# Cyanidin 3-glucoside

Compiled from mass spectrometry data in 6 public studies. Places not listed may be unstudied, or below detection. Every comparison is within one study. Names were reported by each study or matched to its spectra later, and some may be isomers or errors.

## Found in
- wine (Vitis vinifera)	2 studies
- flower (Oldenlandia corymbosa)	1 study
- fruit (Oldenlandia corymbosa)	1 study
- flower (Oldenlandia diffusa)	1 study
- petal (Rosa chinensis)	1 study
- grape juice (Vitis labrusca)	1 study
- berry (Vitis vinifera)	1 study

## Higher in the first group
- Raboso Piave vs Corvina wines, both from Veneto, in single-cultivar red wines from Vitis vinifera grapes (2016 vintage, before malolactic fermentation): 34× (n=6)

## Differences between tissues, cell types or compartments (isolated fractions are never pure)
- flower vs leaf, in Oldenlandia corymbosa: 38× higher (n=6)
- flower vs leaf, in Oldenlandia diffusa: 8.3× higher (n=6)
- fruit vs flower, in Oldenlandia corymbosa: 16× lower (n=6)
- fruit vs flower, in Oldenlandia diffusa: 14× lower (n=6)
- leaf vs root, in Oldenlandia corymbosa: 10× higher (n=6)
- leaf vs root, in Oldenlandia diffusa: quantified only in O. diffusa leaf (n=6)